== Metabolites detected in hippocampus of senescence-accelerated SAMP8 mice (positive-ion LC-MS) ==

Hippocampi were collected from senescence-accelerated SAMP8 mice after sevoflurane anaesthesia, some of them kept on time-restricted feeding, in which food is available only during part of each day. Tissue extracts were analysed by untargeted reversed-phase LC-MS in positive ion mode, and compounds were matched to databases by accurate mass, retention time and fragmentation. The list pools all conditions and records identifications only, without amounts.

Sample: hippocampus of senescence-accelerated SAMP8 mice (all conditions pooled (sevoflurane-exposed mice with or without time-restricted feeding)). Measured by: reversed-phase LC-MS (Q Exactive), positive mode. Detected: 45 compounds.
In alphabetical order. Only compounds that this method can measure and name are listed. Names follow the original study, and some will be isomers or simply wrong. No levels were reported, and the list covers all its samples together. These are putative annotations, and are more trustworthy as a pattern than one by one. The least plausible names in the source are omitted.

* 1-Methylhistamine
* 3-Aminoisobutyric acid
* 3-Hydroxyisovaleric acid
* 3-Ureidopropionic acid
* 4-Guanidinobutanoic acid
* 5-Hydroxyindoleacetic acid
* Arginine
* Betaine
* CAR 12:0
* CAR 18:2
* CAR 2:0
* CAR 3:0
* CAR 4:0
* Carnitine
* Carnosine
* Citrulline
* Corticosterone
* Cytosine
* Glutamic acid
* Glutamine
* Glutathione disulfide
* Glycerophosphocholine
* Guanine
* Histidine
* Isoleucine
* LPC 16:0
* LPC 18:2
* LPC 20:4
* LPC 22:5
* LPE 16:0
* LPE 18:2
* LPE 20:4
* Lysine
* Methionine
* MG 16:0
* Nicotinamide
* Phosphoserine
* Proline
* S-Adenosylhomocysteine
* Spermidine
* Sphinganine
* Sphingosine
* Taurine
* Tyrosine
* Uracil

Several short- and long-chain acylcarnitines appear together with free carnitine; long-chain acylcarnitines are the form in which fatty acids are carried into mitochondria for oxidation. The list also contains lysophosphatidylcholines and lysophosphatidylethanolamines, amino acids such as glutamate and glutamine, and small brain-relevant compounds including taurine, carnosine and the serotonin breakdown product 5-hydroxyindoleacetic acid. Corticosterone, the main glucocorticoid in rodents, is also detected.